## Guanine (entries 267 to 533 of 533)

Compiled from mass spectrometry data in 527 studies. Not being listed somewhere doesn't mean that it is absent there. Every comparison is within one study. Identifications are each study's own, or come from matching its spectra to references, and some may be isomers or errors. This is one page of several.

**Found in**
* rumen fluid (Ovis aries) | 1 study
* colonic contents (Ovis aries) | 1 study
* feces (Ovis aries) | 1 study
* blood serum (Ovis aries) | 1 study
* rumen contents (Ovis aries) | 1 study
* longissimus dorsi muscle (Ovis aries) | 1 study
* milk (Ovis aries) | 1 study
* feces (Panthera tigris altaica) | 1 study
* rhizome (Paris fargesii) | 1 study
* rhizome (Paris forrestii) | 1 study
* rhizome (Paris polyphylla) | 1 study
* rhizome (Paris polyphylla var. yunnanensis) | 1 study
* cultured cells (Pasteurella multocida) | 1 study
* hepatopancreas (Penaeus vannamei) | 1 study
* mycelium (Penicillium italicum) | 1 study
* root (Peucedanum praeruptorum) | 1 study
* stem (Peucedanum praeruptorum) | 1 study
* leaf (Peucedanum praeruptorum) | 1 study
* flower (Peucedanum praeruptorum) | 1 study
* fruit (Peucedanum praeruptorum) | 1 study
* pod (Phaseolus vulgaris) | 1 study
* leaf (Piper sarmentosum) | 1 study
* flower (Piper sarmentosum) | 1 study
* fruit (Piper sarmentosum) | 1 study
* stem (Piper sarmentosum) | 1 study
* hemolymph (Plagiodera versicolora) | 1 study
* leaf (Populus deltoides) | 1 study
* phloem (Populus deltoides) | 1 study
* cultured cells (Prochlorococcus marinus) | 1 study
* cultured cells (Proteus mirabilis) | 1 study
* cultured cells (Prymnesium polylepis) | 1 study
* cultured cells (Pseudomonas aeruginosa) | 1 study
* cultured cells (Pseudomonas protegens) | 1 study
* blood serum (Rattus norvegicus) | 1 study
* colon (Rattus norvegicus) | 1 study
* esophagus (Rattus norvegicus) | 1 study
* kidney (Rattus norvegicus) | 1 study
* urine (Rattus norvegicus) | 1 study
* blood plasma (Rattus norvegicus) | 1 study
* INS-1 cells (Rattus norvegicus) | 1 study
* NRK-49F cells (Rattus norvegicus) | 1 study
* intestine (Seriola dumerili) | 1 study
* intestinal contents (Siniperca chuatsi) | 1 study
* leaf (Solanum habrochaites) | 1 study
* glandular trichome (Solanum habrochaites) | 1 study
* root tip (Solanum lycopersicum) | 1 study
* glandular trichome (Solanum lycopersicum) | 1 study
* tuber (Solanum tuberosum) | 1 study
* leaf (Solanum tuberosum) | 1 study
* seed (Sorghum bicolor) | 1 study
* root (Sorghum bicolor) | 1 study
* biofilm (Staphylococcus aureus) | 1 study
* cultured cells (Streptococcus pyogenes) | 1 study
* cultured cells (Streptomyces clavuligerus) | 1 study
* embryo (Strongylocentrotus purpuratus) | 1 study
* Sertoli cells (Sus scrofa) | 1 study
* cecal content (Sus scrofa) | 1 study
* endometrium (Sus scrofa) | 1 study
* colon contents (Sus scrofa) | 1 study
* jejunum (Sus scrofa) | 1 study
* placenta (Sus scrofa) | 1 study
* liver (Sus scrofa) | 1 study
* milk (Sus scrofa) | 1 study
* immature Sertoli cells (Sus scrofa) | 1 study
* jejunal contents (Sus scrofa) | 1 study
* IPEC-J2 cells (Sus scrofa) | 1 study
* IPEC-J2 cells (Sus scrofa with Porcine epidemic diarrhea virus) | 1 study
* IPEC-J2 cells (Sus scrofa with Rotavirus A) | 1 study
* IPEC-J2 cells (Sus scrofa with Rotavirus A with Porcine epidemic diarrhea virus) | 1 study
* cultured cells (Synechococcus sp.) | 1 study
* feces (Taeniopygia guttata) | 1 study
* larva (Thitarodes xiaojinensis with Ophiocordyceps sinensis) | 1 study
* feces (Trachemys scripta elegans) | 1 study
* leaf (Triticum aestivum) | 1 study
* mycelium (Verticillium dahliae) | 1 study
* flower (Vitex negundo) | 1 study
* stem (Vitex negundo) | 1 study
* leaf (Vitex negundo) | 1 study
* cane (Vitis vinifera) | 1 study
* leaf (Vitis vinifera) | 1 study
* leaf (Zea mays) | 1 study
* rhizosphere soil (microbial community with Toona sinensis) | 1 study
* rhizosphere soil (microbial community with Vernicia fordii) | 1 study
* rhizosphere soil (microbial community with Cornus wilsoniana) | 1 study
* salt marsh sediment (microbial community) | 1 study
* grassland soil (microbial community) | 1 study
* aerobic granular sludge (microbial community) | 1 study
* soil (microbial community with Glycine max) | 1 study
* cultured cells (microbial community) | 1 study
* rhizosphere soil (microbial community with Solanum lycopersicum) | 1 study
* rhizosphere soil (microbial community with Solanum lycopersicum with Ralstonia solanacearum) | 1 study
* rhizosphere soil (microbial community with Zea mays) | 1 study
* rhizosphere soil (microbial community with Carthamus tinctorius) | 1 study
* fermented soybean (microbial community with Glycine max) | 1 study
* fermented vegetable (microbial community with Brassica napus with Allium chrysanthum) | 1 study
* seawater (microbial community) | 1 study
* supragingival dental plaque (microbial community with Homo sapiens) | 1 study
* coastal seawater (microbial community) | 1 study
* rhizosphere soil (microbial community with Arachis hypogaea) | 1 study

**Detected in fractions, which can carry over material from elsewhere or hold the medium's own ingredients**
* cultured cells, culture medium (Akkermansia muciniphila) | 1 study
* cultured cells, extracellular vesicles (Alicyclobacillus acidoterrestris) | 1 study
* cell suspension culture, soluble fraction (Arabidopsis thaliana) | 1 study
* leaf surface, surface wash (Arabidopsis thaliana) | 1 study
* cultured cells, culture medium (Aspergillus fumigatus) | 1 study
* cultured cells, culture medium (Bacillus subtilis) | 1 study
* root apoplastic fluid, culture medium (Brassica rapa with Pseudomonas sp.) | 1 study
* flower, culture medium (Dendrobium officinale) | 1 study
* cultured cells, culture medium (Enterococcus faecalis) | 1 study
* cultured cells, culture medium (Enterococcus faecium) | 1 study
* cell lysate, cell extract (Escherichia coli) | 1 study
* cultured cells, culture medium (Escherichia coli) | 1 study
* cultured cells, culture medium (Gardnerella vaginalis) | 1 study
* seawater, dissolved metabolites (Gorgonia ventalina) | 1 study
* PANC-1 cells, culture medium (Homo sapiens) | 1 study
* Ect1/E6E7 cells, culture medium (Homo sapiens) | 1 study
* Ect1/E6E7 cells, culture medium (Homo sapiens with Gardnerella vaginalis) | 1 study
* Ect1/E6E7 cells, culture medium (Homo sapiens with Lactobacillus crispatus) | 1 study
* End1/E6E7 cells, culture medium (Homo sapiens) | 1 study
* End1/E6E7 cells, culture medium (Homo sapiens with Gardnerella vaginalis) | 1 study
* End1/E6E7 cells, culture medium (Homo sapiens with Lactobacillus crispatus) | 1 study
* VK2/E6E7 cells, culture medium (Homo sapiens) | 1 study
* VK2/E6E7 cells, culture medium (Homo sapiens with Gardnerella vaginalis) | 1 study
* VK2/E6E7 cells, culture medium (Homo sapiens with Lactobacillus crispatus) | 1 study
* HCE-T cells, culture medium (Homo sapiens) | 1 study
* cultured cells, culture medium (Klebsiella aerogenes) | 1 study
* cultured cells, culture medium (Lacticaseibacillus rhamnosus) | 1 study
* cultured cells, culture medium (Lactobacillus crispatus) | 1 study
* cultured cells, culture medium (Limosilactobacillus fermentum) | 1 study
* root exudate, culture medium (Medicago sativa) | 1 study
* cultured cells, culture medium (Micromonas pusilla) | 1 study
* cultured cells, culture medium (Morganella morganii) | 1 study
* proximal colon, mucus (Mus musculus) | 1 study
* mid colon, mucus (Mus musculus) | 1 study
* root, root exudates (Musa acuminata) | 1 study
* seawater, dissolved metabolites (Plexaura homomalla) | 1 study
* seawater, dissolved metabolites (Porites astreoides) | 1 study
* cultured cells, culture medium (Prochlorococcus marinus) | 1 study
* cultured cells, culture medium (Proteus mirabilis) | 1 study
* cultured cells, culture medium (Providencia stuartii) | 1 study
* root, root exudate (Prunus persica) | 1 study
* hydroponic culture solution, root exudates (Pseudostellaria heterophylla) | 1 study
* hydroponic culture solution, root exudates (Pseudostellaria heterophylla with Peucedanum praeruptorum) | 1 study
* cultured cells, culture medium (Rhizopus microsporus) | 1 study
* cultured cells, culture medium (Saccharomyces cerevisiae) | 1 study
* seawater, dissolved metabolites (Siderastrea siderea) | 1 study
* cultured cells, culture medium (Staphylococcus aureus) | 1 study
* root exudates (Zostera marina) | 1 study
* cultured cells, culture medium (microbial community) | 1 study
* synthetic bacterial community culture, culture medium (microbial community) | 1 study
* sponge-associated seawater, dissolved organic matter (microbial community with Agelas sp.) | 1 study
* sponge-associated seawater, dissolved organic matter (microbial community with Ircinia strobilina) | 1 study
* sponge-associated seawater, dissolved organic matter (microbial community with Niphates digitalis) | 1 study
* sponge-associated seawater, dissolved organic matter (microbial community with Verongula rigida) | 1 study
* gut microbiome culture, culture medium (microbial community) | 1 study
* biological soil crust, soil water (microbial community) | 1 study
* anaerobic digester, supernatant (microbial community) | 1 study

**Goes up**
* agricultural silty clay loam soil from a site with long-term PAH exposure, incubated 100 days in a greenhouse | fresh PAH spike (phenanthrene, pyrene, benzo(a)pyrene; 100 d) vs unspiked soil | 3.3× (n=4)
* anthers of Triticum aestivum plants at flowering | Fusarium graminearum co-culture 24 h vs 0 h | 23× (n=3)
* axenic amastigotes of Leishmania lainsoni EGFP clone | stationary phase vs exponential phase, axenic amastigotes | 2.9× (n=4)
* axenic amastigotes of Leishmania lainsoni EGFP clone | potassium antimonyl tartrate (48 h) vs untreated exponential phase, axenic amastigotes | 3.8× (n=4)
* serum of adult COVID-19 patients without major comorbidities | critical vs asymptomatic COVID-19 | 3.4× (n=5)
* serum of adult COVID-19 patients without major comorbidities | fatal vs asymptomatic COVID-19 | 2.2× (n=16)
* breast tissue from women with hormone receptor-positive invasive breast cancer | tumour vs adjacent normal tissue, patients over 65 | 2.1× (n=9)
* brain heart infusion broth culture medium of Fusobacterium mortiferum ATCC 25557 | broth after Fusobacterium mortiferum growth vs uninoculated broth | 3.5× (n=4)
* cultured cells of the haptophyte Prymnesium (Chrysochromulina) polylepis CCMP1757 | nitrogen stress vs nutrient replete | 1.6× (n=3)
* cell-wall deficient Chlamydomonas reinhardtii CC-400 cw15 cells grown in light in TAP medium | nitrogen deprivation 6 h vs 0 h | 13× (n=3)
* cell-wall deficient Chlamydomonas reinhardtii CC-400 cw15 cells grown in light in TAP medium | nitrogen deprivation 12 h vs 0 h | 34× (n=3)
* cell-wall deficient Chlamydomonas reinhardtii CC-400 cw15 cells grown in light in TAP medium | nitrogen deprivation 24 h vs 0 h | 46× (n=3)
* Streptococcus pneumoniae D39 cells grown in chemically defined medium | spxB mutant vs wild type | 1.8× (n=6)
* Chlamydomonas reinhardtii cells from photobioreactor cultures | during vs before H2 production phase, wild-type CC406 | quantified only in WT during H2 (n=3)
* Chlamydomonas reinhardtii cells from photobioreactor cultures | during vs before H2 production phase, Stm6Glc4 | quantified only in Stm6Glc4 during H2 (n=3)
* Escherichia coli K-12 cells grown in shake flasks | stationary phase (1 d) vs exponential phase, on glucose | 3.1× (n=3)
* Escherichia coli K-12 cells grown in shake flasks | stationary phase (3 d) vs exponential phase, on glucose | 12× (n=3)
* hearts of mice | cardiomyocyte-specific Zeb1 knockout vs Zeb1 fl/fl littermates | 2.7× (n=6)
* human HSC-3 oral squamous cell carcinoma cells | glucose deprivation (14 h) vs high glucose | 4.8× (n=5)
* leaves of Nicotiana benthamiana plants | 35S::sp-GhJAZ24 transgenic vs wild type | 2× (n=6)
* leaves of 2-month-old greenhouse-grown Amaranthus caudatus plants | cultivar Emerald Tassels vs Coral Fountain | 3.4× (n=3)
* leaves of 2-month-old greenhouse-grown Amaranthus cruentus plants | cultivar Hopi Red Dye vs Golden Giant | 8.5× (n=3)
* leaves of field-grown Vitis vinifera 'Malvasia Fina' vines | esca scorched vs chlorotic leaves | 1.7× (n=6)
* lenses of wild-type C57BL/6J mice | postnatal day 9 vs postnatal day 6 | 1.6× (n=4)
* mucus layer scraped from the mid colon of mice | 4-day antibiotics vs untreated, mid colon | 6.3× (n=8)
* lyophilized dairy products made from cow's milk | yogurt (fermented) vs non-fermented milk | quantified only in yogurt (n=5)
* procyclic-form Trypanosoma brucei 29.13 cells carrying tetracycline-inducible RBP6 overexpression, grown in glucose-free SDM-80 | RBP6 induction (day 6) vs uninduced | 3.3× (n=4)
* promastigotes of Leishmania lainsoni EGFP clone | stationary phase vs exponential phase, promastigotes | 8× (n=4)
* promastigotes of Leishmania lainsoni EGFP clone | potassium antimonyl tartrate (48 h) vs untreated exponential phase, promastigotes | 4.2× (n=3)
* rhizosphere soil of Toona sinensis plantations in karst western Hunan | severe vs mild rocky desertification | 2× (n=4)
* rhizosphere soil of tomato (Solanum lycopersicum) plants | Ralstonia solanacearum inoculated vs uninoculated, both at 25 °C | 2× (n=6)
* rhizosphere soil of tomato (Solanum lycopersicum) plants | Ralstonia solanacearum inoculated vs uninoculated, both at 35 °C | 5.9× (n=6)
* rhizosphere soil of tomato (Solanum lycopersicum) plants | 35 °C vs 25 °C, both inoculated with Ralstonia solanacearum | 2.6× (n=6)
* roots of wild soybean (Glycine soja) plants | low potassium (2 weeks) vs control, barren-tolerant ecotype GS2 | 2.3× (n=4)
* roots of alfalfa (Medicago sativa) seedlings | 7 d drought vs well watered, cultivar Ganon 3 | 1.8× (n=6)
* rumen fluid of lactating Holstein cows vs rumen fluid of Holstein growing heifers | lactating cows vs growing heifers, normal period | 8.5× (n=6)
* mature grains of Amaranthus caudatus | cultivar Emerald Tassels vs Coral Fountain | 2.5× (n=3)
* whole 11-day-old Arabidopsis thaliana Col-0 seedlings grown on agar plates | heat 45 °C for 5 h vs unstressed control | 17× (n=3)
* whole 11-day-old Arabidopsis thaliana Col-0 seedlings grown on agar plates | primed heat (38 °C then 45 °C) vs unstressed control | 7.3× (n=3)
* whole 11-day-old Arabidopsis thaliana Col-0 seedlings grown on agar plates | 2-day recovery after heat vs unstressed control | 26× (n=3)
* skin biopsies from the lower leg of older human adults | chronic venous ulcer edge vs unwounded skin | 1.8× (n=9)
* culture supernatant of human THP-1 monocytic cells | live G. vaginalis vs untreated | 3.2× (n=3)
* urine of Sprague-Dawley rats | cigarette smoke exposure vs none, 9 weeks | 2.2× (n=10)
* culture supernatant of human VK2/E6E7 vaginal epithelial cells | live G. vaginalis (24 h) vs untreated | 3.8× (n=3)

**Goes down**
* human A549 lung carcinoma cells | Newcastle disease virus infection (MOI 3, 24 h) vs mock | 2× (n=5)
* blood plasma of Chinchilla rabbits | Nitroproston vs saline vehicle, 8 min after i.v. injection | 5.8× (n=6)
* blood plasma of Chinchilla rabbits | Nitroproston vs saline vehicle, 18 min after i.v. injection | 5.2× (n=6)
* blood plasma of Chinchilla rabbits | Nitroproston vs saline vehicle, 24 min after i.v. injection | 2.9× (n=6)
* blood plasma of Chinchilla rabbits | Nitroproston vs saline vehicle, 60 min after i.v. injection | 9.3× (n=6)
* venous blood serum of healthy adult men | after maximal exercise vs at rest, sprinters | 1.5× (n=8)
* bone marrow-derived macrophages from male C57BL/6 mice, differentiated with L929-conditioned medium | LPS (6 h) vs none, both IFN-γ-primed | 3.2× (n=4)
* bulbils of field-grown Tiegun yam (Dioscorea polystachya) | maturation stage (about 175-180 days) vs expansion stage (115 days) | 2.6× (n=6)
* cecal contents of C57 mice | DSS-induced colitis vs healthy control | 2.9× (n=8)
* dissolved metabolites of Caribbean coral reef seawater incubated in the dark | with picoplankton (1 µm filtrate) vs microbes removed (0.1 µm filtrate), 24 h | 2× (n=9)
* enterotoxigenic Escherichia coli (ETEC) cells grown 18 h in LB medium | phage-resistant mutant WRP vs wild type | 1.6× (n=6)
* Saccharomyces cerevisiae cells expressing analog-sensitive PKA | PKA inhibited vs control, 4 h after re-feeding | 3.9× (n=4)
* cultured cells of the coccolithophore Gephyrocapsa oceanica RCC1303 | nitrogen stress vs nutrient replete | 2× (n=3)
* cultured cells of the coccolithophore Gephyrocapsa oceanica RCC1303 | phosphorus stress vs nutrient replete | 11× (n=3)
* cells of the clinical Escherichia coli isolate MS14387 | pooled human serum vs RPMI medium (2 h) | 4× (n=6)
* cells of Streptococcus pyogenes strain 5448 (M1T1) | pooled human serum vs RPMI 1640 medium | 1.8× (n=6)
* cells of Streptococcus pyogenes strain PS006 (M28) | pooled human serum vs RPMI 1640 medium | 3× (n=6)
* cells of Streptococcus pyogenes strain PS003 (M77) | pooled human serum vs RPMI 1640 medium | 2.7× (n=6)
* Escherichia coli K-12 cells grown in shake flasks | acetate vs glucose as carbon source | 1.8× (n=3)
* Escherichia coli K-12 cells grown in shake flasks | fumarate vs glucose as carbon source | 1.6× (n=3)
* Escherichia coli K-12 cells grown in shake flasks | glucosamine vs glucose as carbon source | 1.9× (n=3)
* Escherichia coli K-12 cells grown in shake flasks | succinate vs glucose as carbon source | 1.7× (n=3)
* Escherichia coli K-12 cells grown in shake flasks | NCM3722 vs BW25113, both on glucose | 2.2× (n=3)
* DMEM/F12 culture medium | E. coli-conditioned vs fresh DMEM/F12 medium | 11× (n=5)
* definitive endoderm cells differentiated from human pluripotent stem cells vs human pluripotent stem cells | definitive endoderm vs pluripotent stem cells, wild type | 2.1× (n=8)
* embryos of developing Juglans mandshurica fruit | 50 vs 30 days after pollination | 2.5× (n=3)
* embryos of developing Juglans mandshurica fruit | 70 vs 30 days after pollination | 36× (n=3)
* embryos of developing Juglans mandshurica fruit | 90 vs 30 days after pollination | 48× (n=3)
* immortalized mouse embryonic fibroblasts (Pkm2 floxed, Cre-ER) | Pkm2 knockout (4-hydroxytamoxifen-induced Cre-ER) vs wild type | 2.6× (n=4)
* feces of mice | control purified diet vs chow | 13× (n=5)
* feces of mice | pseudorabies virus infection (2 dpi) vs uninfected | 5× (n=4)
* feces of mice | high-fat diet vs control diet | 3.6× (n=3)
* faeces of 8-week-old male C57BL/6 mice | antibiotic cocktail (3 days) vs untreated | 3.2× (n=38)
* colonic and rectal feces of neonatal Wistar rats | hypoxic-ischemic brain damage vs sham surgery, both given saline | 2.7× (n=6)
* feces of human patients with intracranial aneurysms | aneurysmal subarachnoid hemorrhage vs unruptured intracranial aneurysm | 3.4× (n=15)
* feces of female C57BL/6J mice | antibiotic treatment vs untreated | 11× (n=8)
* Huang Suan fermented vegetable made from young rapeseed pods and Allium chrysanthum | fermentation day 5 vs day 0 | 5.1× (n=3)
* Huang Suan fermented vegetable made from young rapeseed pods and Allium chrysanthum | fermentation day 10 vs day 0 | 4.1× (n=3)
* Huang Suan fermented vegetable made from young rapeseed pods and Allium chrysanthum | fermentation day 15 vs day 0 | 4.2× (n=3)
* Huang Suan fermented vegetable made from young rapeseed pods and Allium chrysanthum | fermentation day 20 vs day 0 | 4.2× (n=3)
* dehusked grain of Hassawi red rice (Oryza sativa) | hd4 mutant vs wild type | 3.6× (n=3)
* left ventricular myocardium of male C57BL/6J mice | myocardial ischemia-reperfusion (infarct border zone) vs sham | 1.9× (n=8)
* hemolymph of third-instar Plagiodera versicolora larvae | Rosenbergiella nectarea mono-colonization vs germ-free | 2.3× (n=3)
* hemolymph plasma of Pacific white shrimp (Litopenaeus vannamei) | Vibrio parahaemolyticus challenge vs saline, both with control dsRNA | 1.7× (n=6)
* human Huh7 hepatocellular carcinoma cells | CHML knockout vs parental | 27× (n=6)
* lenses of wild-type C57BL/6J mice | postnatal day 3 vs embryonic day 18 | 7.5× (n=4)
* liver of adult male wild toad-headed lizards (Phrynocephalus vlangalii) | high altitude (4250 m) vs low altitude (2960 m) population | 2.1× (n=10)
* liver of C57BL/6 mice | postnatal day 56 vs postnatal day 21, vehicle-treated | 1.8× (n=6)
* lung tissue of mice | LPS-induced acute lung injury vs PBS | 7.9× (n=10)
* human PC-3M prostate cancer cells | KMT9α siRNA knockdown vs control siRNA (72 h) | 3× (n=6)
* dorsolateral prostate lobes of 24-week-old FVB mice | Hi-MYC vs wild type, both on control diet | 3.4× (n=6)
* dorsolateral prostate lobes of 24-week-old FVB mice | Hi-MYC vs wild type, both on high-fat diet | 3.4× (n=6)
* rhizosphere soil of flowering safflower (Carthamus tinctorius) in field plots in Yunnan | tobacco–safflower rotation at Longpan vs soybean–safflower rotation at Chenghai | 8.1× (n=6)
* rhizosphere soil of flowering safflower (Carthamus tinctorius) in field plots in Yunnan | apple orchard intercropping at Lijiang vs soybean–safflower rotation at Chenghai | 9× (n=6)
* roots of Peucedanum praeruptorum plants | flowering vs vegetative stage (root) | 2.8× (n=3)
* roots of Peucedanum praeruptorum plants | fruiting vs vegetative stage (root) | 2.8× (n=3)
* roots of alfalfa (Medicago sativa) seedlings | 1 d rewatering after drought vs drought, cultivar Ganon 3 | 2× (n=6)
* roots of alfalfa (Medicago sativa) seedlings | 5 d rewatering after drought vs drought, cultivar Ganon 3 | 1.7× (n=6)
* roots of alfalfa (Medicago sativa) seedlings | 1 d rewatering after drought vs drought, cultivar WL168 | 1.8× (n=6)
* stems of Peucedanum praeruptorum plants | flowering vs vegetative stage (stem) | 2.8× (n=3)
* stems of Peucedanum praeruptorum plants | fruiting vs vegetative stage (stem) | 3.6× (n=3)
* stems of Glycine max plants at 85 days | high-protein low-oil substitution line vs Suinong14 | 2.3× (n=6)
* xylem sap of greenhouse-grown Populus × canescens clone INRA 717-1B4 plants | 0.4 mM vs 2.0 mM ammonium | 3.8× (n=6)

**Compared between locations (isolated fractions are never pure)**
* Solanum habrochaites | glandular trichomes vs leaves, S. habrochaites LA1777 | 4.5× higher (n=3)
* particulate matter (>0.7 µm) collected on GF/F filters from western Atlantic Ocean seawater | below 1000 m vs upper 150 m | 35× lower (n=9)
* particulate matter (0.2–0.7 µm) collected on 0.2 µm Omnipore filters after GF/F filtration of western Atlantic Ocean seawater | below 1000 m vs upper 150 m | 2× lower (n=15)
* particulate matter (>0.7 µm) collected on GF/F filters from western Atlantic Ocean seawater | 175–930 m vs upper 150 m | 9.7× lower (n=19)